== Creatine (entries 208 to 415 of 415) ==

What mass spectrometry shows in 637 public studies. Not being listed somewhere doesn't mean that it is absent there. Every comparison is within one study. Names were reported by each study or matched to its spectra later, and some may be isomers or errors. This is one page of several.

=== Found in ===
• skeletal muscle (Homo sapiens): 1 study
• glioblastoma xenograft (Homo sapiens with Mus musculus): 1 study
• nasal mucus (Homo sapiens): 1 study
• H9 embryonic stem cells (Homo sapiens): 1 study
• regulatory T cells (Homo sapiens): 1 study
• ascending aorta (Homo sapiens): 1 study
• colorectum (Homo sapiens): 1 study
• OVCAR-8 cells (Homo sapiens): 1 study
• 786-O cells (Homo sapiens): 1 study
• follicular fluid (Homo sapiens): 1 study
• pancreas (Homo sapiens): 1 study
• Panc 10.05 cells (Homo sapiens): 1 study
• ISE6 cells (Ixodes scapularis): 1 study
• ISE6 cells (Ixodes scapularis with Anaplasma phagocytophilum): 1 study
• ISE6 cells (Ixodes scapularis with Borrelia burgdorferi): 1 study
• ISE6 cells (Ixodes scapularis with Rickettsia buchneri): 1 study
• anterior insular cortex (Macaca fascicularis): 1 study
• parietal cortex (Macaca fascicularis): 1 study
• primary visual cortex (Macaca fascicularis): 1 study
• venom (Micrurus spixii): 1 study
• venom (Micrurus surinamensis): 1 study
• acute myeloid leukemia cells (Mus musculus): 1 study
• bone marrow mesenchymal stromal cells (Mus musculus): 1 study
• glioblastoma (Mus musculus): 1 study
• chondrocytes (Mus musculus): 1 study
• LSK cells (Mus musculus): 1 study
• duodenal contents (Mus musculus): 1 study
• jejunal contents (Mus musculus): 1 study
• ileal contents (Mus musculus): 1 study
• lung (Mus musculus with Aspergillus fumigatus): 1 study
• brown adipocytes (Mus musculus): 1 study
• sperm (Mus musculus): 1 study
• skin (Mus musculus): 1 study
• blood (Mus musculus): 1 study
• dorsal skin (Mus musculus): 1 study
• B16 cells (Mus musculus): 1 study
• C2C12 cells (Mus musculus): 1 study
• oral squamous cell carcinoma (Mus musculus): 1 study
• femur (Mus musculus): 1 study
• MPC-5 cells (Mus musculus): 1 study
• heart left ventricle (Mus musculus): 1 study
• group 2 innate lymphoid cells (Mus musculus): 1 study
• eosinophils (Mus musculus): 1 study
• feces (Mus musculus with Rhizopus microsporus): 1 study
• jejunum (Mus musculus): 1 study
• medial prefrontal cortex (Mus musculus): 1 study
• BV-2 cells (Mus musculus): 1 study
• frontal lobe (Mus musculus): 1 study
• 4T1 tumor (Mus musculus): 1 study
• MSIE cells (Mus musculus): 1 study
• left ventricle (Mus musculus): 1 study
• CD4+ T cells (Mus musculus): 1 study
• colorectal tumor (Mus musculus): 1 study
• subcutaneous adipose tissue (Mus musculus): 1 study
• colonic contents (Mus musculus): 1 study
• J2 macrophages (Mus musculus): 1 study
• J2 macrophages (Mus musculus with Cowpox virus): 1 study
• gut contents (Mus musculus): 1 study
• stomach (Mus musculus): 1 study
• NIH-3T3 cells (Mus musculus): 1 study
• small intestinal content (Mus musculus): 1 study
• lens (Mus musculus): 1 study
• lens fiber cells (Mus musculus): 1 study
• epididymal white adipose tissue (Mus musculus): 1 study
• skeletal muscle (Mus musculus): 1 study
• visceral white adipose tissue (Mus musculus): 1 study
• embryonic stem cells (Mus musculus): 1 study
• prostate (Mus musculus): 1 study
• placenta (Mus musculus): 1 study
• fetal serum (Mus musculus): 1 study
• urine (Mus musculus): 1 study
• entorhinal cortex (Mus musculus): 1 study
• primary visual cortex (Mus musculus): 1 study
• embryonic fibroblasts (Mus musculus): 1 study
• peritoneal macrophages (Mus musculus): 1 study
• macrophages (Mus musculus): 1 study
• striatum (Mus musculus): 1 study
• articular cartilage (Mus musculus): 1 study
• bone marrow stromal cells (Mus musculus): 1 study
• bone marrow monocytes (Mus musculus): 1 study
• venom (Naja kaouthia): 1 study
• venom (Ophiophagus hannah): 1 study
• blood serum (Oreochromis niloticus): 1 study
• aortic valve (Oryctolagus cuniculus): 1 study
• blood plasma (Oryctolagus cuniculus): 1 study
• longissimus dorsi muscle (Oryctolagus cuniculus): 1 study
• abdominal aorta (Oryctolagus cuniculus): 1 study
• rumen fluid (Ovis aries): 1 study
• colonic contents (Ovis aries): 1 study
• feces (Ovis aries): 1 study
• rumen contents (Ovis aries): 1 study
• longissimus dorsi muscle (Ovis aries): 1 study
• milk (Ovis aries): 1 study
• venom (Ovophis okinavensis): 1 study
• feces (Panthera tigris altaica): 1 study
• venom (Protobothrops elegans): 1 study
• venom (Protobothrops flavoviridis): 1 study
• colon contents (Rattus norvegicus): 1 study
• brain (Rattus norvegicus): 1 study
• colon (Rattus norvegicus): 1 study
• kidney (Rattus norvegicus): 1 study
• myocardium (Rattus norvegicus): 1 study
• trigeminal nucleus caudalis (Rattus norvegicus): 1 study
• urine (Rattus norvegicus): 1 study
• hepatocytes (Rattus norvegicus): 1 study
• hippocampus (Rattus norvegicus): 1 study
• feces (Rhinolophus ferrumequinum): 1 study
• intestine (Seriola dumerili): 1 study
• liver (Silurus meridionalis): 1 study
• choanosome (Stryphnus fortis): 1 study
• immature Sertoli cells (Sus scrofa): 1 study
• oocytes (Sus scrofa): 1 study
• cecal content (Sus scrofa): 1 study
• cervix (Sus scrofa): 1 study
• endometrium (Sus scrofa): 1 study
• colon contents (Sus scrofa): 1 study
• jejunum (Sus scrofa): 1 study
• placenta (Sus scrofa): 1 study
• liver (Sus scrofa): 1 study
• longissimus dorsi muscle (Sus scrofa): 1 study
• heart (Sus scrofa): 1 study
• ileum (Sus scrofa): 1 study
• jejunal contents (Sus scrofa): 1 study
• feces (Taeniopygia guttata): 1 study
• cultured cells (Thalassiosira pseudonana): 1 study
• feces (Trachemys scripta elegans): 1 study
• semen (Tursiops truncatus): 1 study
• seminal plasma (Tursiops truncatus): 1 study
• choanosome (Weberella bursa): 1 study
• compost (microbial community): 1 study
• supragingival dental plaque (microbial community with Homo sapiens): 1 study

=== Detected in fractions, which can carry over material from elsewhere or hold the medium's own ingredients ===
• cultured cells, culture medium (Akkermansia muciniphila): 1 study
• duodenum, mucus (Camelus bactrianus): 1 study
• jejunum, mucus (Camelus bactrianus): 1 study
• ileum, mucus (Camelus bactrianus): 1 study
• cultured cells, culture medium (Enterococcus faecalis): 1 study
• PANC-1 cells, culture medium (Homo sapiens): 1 study
• urine, extracellular vesicles (Homo sapiens): 1 study
• adipocytes, culture medium (Homo sapiens): 1 study
• gastric cancer organoids, culture medium (Homo sapiens): 1 study
• Caco-2 cells, culture medium (Homo sapiens): 1 study
• HepG2 cells, culture medium (Homo sapiens): 1 study
• HCE-T cells, culture medium (Homo sapiens): 1 study
• red blood cells, erythrocytes (Homo sapiens): 1 study
• cultured cells, culture medium (Klebsiella aerogenes): 1 study
• cultured cells, culture medium (Lacticaseibacillus rhamnosus): 1 study
• cultured cells, culture medium (Morganella morganii): 1 study
• proximal colon, mucus (Mus musculus): 1 study
• mid colon, mucus (Mus musculus): 1 study
• distal colon, mucus (Mus musculus): 1 study
• MSIE cells, culture medium (Mus musculus): 1 study
• cultured cells, culture medium (Proteus mirabilis): 1 study
• cultured cells, culture medium (Providencia stuartii): 1 study
• cultured cells, culture medium (Rhizopus microsporus): 1 study
• cultured cells, culture medium (Staphylococcus aureus): 1 study
• cultured cells, culture medium (Trypanosoma congolense): 1 study
• culture medium (Trypanosoma congolense): 1 study

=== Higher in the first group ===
• blood plasma of adult humans | alcohol-induced ONFH stage III/IV vs healthy controls | 1.5× (n=13)
• serum of adult COVID-19 patients without major comorbidities | critical vs asymptomatic COVID-19 | 1.5× (n=5)
• serum of adult COVID-19 patients without major comorbidities | fatal vs asymptomatic COVID-19 | 1.8× (n=16)
• LPS-stimulated bone marrow-derived dendritic cells of mice | creatine supplementation vs none, both LPS-stimulated in dialyzed-serum medium | 11× (n=3)
• breast tissue from women with hormone receptor-positive invasive breast cancer | tumour vs adjacent normal tissue, patients over 65 | 2.5× (n=9)
• cultures of the diatom Thalassiosira pseudonana CCMP1335 | cobalamin limitation vs cobalamin replete, both under low light | 2.8× (n=3)
• BHI culture supernatant of Parabacteroides distasonis NSP007 | live P. distasonis culture vs heat-killed inoculum (24 h in BHI) | 1.7× (n=3)
• definitive endoderm cells differentiated from human pluripotent stem cells vs human pluripotent stem cells | definitive endoderm vs pluripotent stem cells, wild type | 3.2× (n=8)
• stool of human infants vs stool of postpartum mothers | infants vs their mothers, 3 months postpartum | 12× (n=41)
• feces of mice | cefoperazone in drinking water vs clean water | 3.4× (n=5)
• feces of mice | non-absorbable antibiotics vs saline, both after total lung irradiation | 78× (n=6)
• colonic feces of Sprague-Dawley rats | podophyllotoxin vs control | 1.9× (n=7)
• colonic feces of BALB/c recipient mice 14 days after allogeneic transplantation | acute GVHD (bone marrow plus T cells) vs bone marrow only transplant | 7.2× (n=6)
• feces of mice | high-fat diet vs control diet | 5.5× (n=3)
• feces of gnotobiotic C57BL/6J mice | bacterial colonization vs germ-free, at 9 weeks | 3.2× (n=4)
• feces of gnotobiotic C57BL/6J mice | bacteria plus yeast colonization vs germ-free, at 9 weeks | 1.6× (n=4)
• faeces of 8-week-old male C57BL/6 mice | antibiotic cocktail (3 days) vs untreated | 17× (n=38)
• human feces | inflammatory bowel disease vs healthy controls | 25× (n=43)
• feces of female C57BL/6J mice | antibiotic treatment vs untreated | 4.9× (n=8)
• human H9 embryonic stem cells | PRODH knockdown vs scrambled shRNA, primed state | 2× (n=6)
• intestinal contents of male C57BL/6J mice | 24 h fasting vs ad libitum feeding | 2.2× (n=5)
• kidney of Sprague-Dawley rats | podophyllotoxin (20 mg/kg/day) vs control | 1.8× (n=7)
• surgically resected human kidney tissue from clear cell renal cell carcinoma patients | ccRCC tumour vs adjacent normal kidney | 2.3× (n=11)
• kidney of adult male C57BL/6 mice | ischemia-reperfusion injury vs sham surgery (day 21) | 2.8× (n=4)
• liver tissue of mice with MAFLD-associated hepatocellular carcinoma | intermittent fasting vs control | 2.6× (n=5)
• lung tissue of mice | LPS-induced acute lung injury vs PBS | 1.8× (n=10)
• thioglycolate-elicited peritoneal macrophages of mice, adherence-purified in culture | M1 polarization with LPS ± IFN-γ (12 h) vs unpolarized | 5.9× (n=6)
• thioglycolate-elicited peritoneal macrophages of mice, adherence-purified in culture | M1 polarization with LPS ± IFN-γ (12 h) vs unpolarized, both after GABA | 2.7× (n=6)
• seminal plasma of men | gonadotropin-treated idiopathic hypogonadotropic hypogonadism vs healthy | 1.7× (n=13)
• spermatozoa from the cauda epididymis of 8-week-old male mice | germ cell-specific Cpt1b knockout vs control | 2.2× (n=10)

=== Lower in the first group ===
• blood plasma of older adults | men vs women, older adults | 1.8× (n=211)
• blood serum of adults | anemia of chronic renal failure vs healthy controls | 2.3× (n=20)
• fasting blood serum from adults | diabetic kidney disease vs controls | 3.3× (n=8)
• human serum | chronic kidney disease vs healthy | 2× (n=9)
• blood serum of Wistar rats | alcohol dependence with 24 h withdrawal vs water controls | 1.6× (n=8)
• LPS-stimulated bone marrow-derived dendritic cells of mice | creatine transporter knockout vs wild type, both LPS-stimulated in complete medium | 3.5× (n=3)
• choanosome of the deep-sea sponge Geodia barretti from the Davis Strait | deeper than 1000 m (Labrador Sea Water) vs shallower than 1000 m (Irminger Current) | 3.7× (n=5)
• human ciPTEC-14.4 conditionally immortalized proximal tubule epithelial cells | serum-free medium (24 h) vs serum-containing medium | 10× (n=6)
• left colon tissue from colorectal cancer patients | left-sided tubular adenocarcinoma vs matched normal colon | 1.7× (n=10)
• conditioned MRS medium of Lacticaseibacillus rhamnosus M2b cultures | uric acid (6400 µmol/L, 48 h) vs MRS medium alone | 1.6× (n=6)
• human erythroblasts differentiated in culture from cord blood CD34+ cells | 0.2 µM DZNep (4 days) vs DMSO | 2× (n=3)
• feces of adult C57BL/6J mice | preventive D-lactate-free probiotic vs none, both with DSS colitis | 2.7× (n=10)
• left ventricular myocardium of male C57BL/6J mice | myocardial ischemia-reperfusion (infarct border zone) vs sham | 1.8× (n=8)
• lenses of wild-type C57BL/6J mice | postnatal day 3 vs embryonic day 18 | 2× (n=4)
• thioglycollate-elicited peritoneal macrophages from C57BL/6 mice | antibody staining plus FACS sorting vs direct pelleting | 8.6× (n=5)
• dorsolateral prostate lobes of 24-week-old FVB mice | Hi-MYC vs wild type, both on control diet | 1.6× (n=6)
• dorsolateral prostate lobes of 24-week-old FVB mice | Hi-MYC vs wild type, both on high-fat diet | 1.9× (n=6)
• rumen fluid of Zhongdian yaks | intensive feeding on total mixed ration vs pasture grazing (60 days) | 8.9× (n=7)

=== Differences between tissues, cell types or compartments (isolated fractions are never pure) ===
• Homo sapiens | plasma vs whole blood | 3× lower (n=4)
• Mus musculus | liver vs dorsal skin, both after ethanol alone | 8.6× lower (n=3)
• Homo sapiens | red blood cells vs plasma, after 10 h fasting | 12× higher (n=4)